**Serum metabolites of non-coffee-drinking adults with knee osteoarthritis (negative-ion LC-MS)**

Serum was collected from adults in China diagnosed with knee osteoarthritis who reported never drinking coffee. Metabolites were extracted with organic solvent and profiled by untargeted reverse-phase LC-MS in negative-ion mode. This group served as the comparison for coffee consumers in a study of how gut bacteria, particularly Prevotella copri, might influence caffeine metabolism and subchondral bone.

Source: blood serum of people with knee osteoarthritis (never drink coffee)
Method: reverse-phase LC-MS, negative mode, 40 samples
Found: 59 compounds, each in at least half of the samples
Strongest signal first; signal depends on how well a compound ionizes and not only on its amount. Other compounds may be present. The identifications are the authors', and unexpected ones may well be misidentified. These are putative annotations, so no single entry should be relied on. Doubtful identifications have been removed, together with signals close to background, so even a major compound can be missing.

1. Uric acid
2. p-Cresol sulfate
3. Ketoleucine
4. Dehydroepiandrosterone sulfate
5. 2-Hydroxybutyric acid
6. 3-Methyl-2-oxovaleric acid
7. Glycodeoxycholic acid
8. 2-Hydroxy-3-methylbutyric acid
9. Indoxyl sulfate
10. Phenol sulfate
11. LPC 20:4
12. Sulfolithocholylglycine
13. LPE 18:2
14. LPE 22:6
15. Glycocholic acid
16. Cholic acid
17. Cortisol
18. Hydroxyphenyllactic acid
19. Citric acid
20. Deoxycholic acid
21. Inosine
22. LPE 16:0
23. 3-Hydroxyglutaric acid
24. LPE 18:1
25. Uridine
26. Succinic acid
27. LPC 18:3
28. Glutamic acid
29. LPC 20:5
30. Tetradecanedioic acid
31. Pregnenolone sulfate
32. Glu-Val
33. Pseudouridine
34. Threonine
35. Glutaric acid
36. Dodecanedioic acid
37. gamma-Glu-Phe
38. Hexadecanedioic acid
39. Adipic acid
40. gamma-Glu-Tyr
41. 9,10-DiHOME
42. Paraxanthine
43. Malic acid
44. Sebacic acid
45. 3-Hydroxybenzoic acid
46. Suberic acid
47. Glyceric acid
48. 2-Hydroxyisocaproic acid
49. LPE 20:5
50. LPE 20:3
51. N-Acetylleucine
52. Phenylacetylglutamine
53. Ile-Val
54. Xanthosine
55. N2-Acetylornithine
56. 1-Methyluric acid
57. Urocanic acid
58. Capric acid
59. 3-Methylcrotonylglycine

Uric acid leads the list, followed by microbially derived sulfated solutes such as p-cresol sulfate, indoxyl sulfate and phenol sulfate, and branched-chain keto acids like ketoleucine and 3-methyl-2-oxovaleric acid. Conjugated and free bile acids, lysophospholipids and steroids such as DHEA sulfate and cortisol are also prominent. The caffeine metabolites paraxanthine and 1-methyluric acid were detected at low levels even though these people never drink coffee, possibly from tea, chocolate or other dietary sources.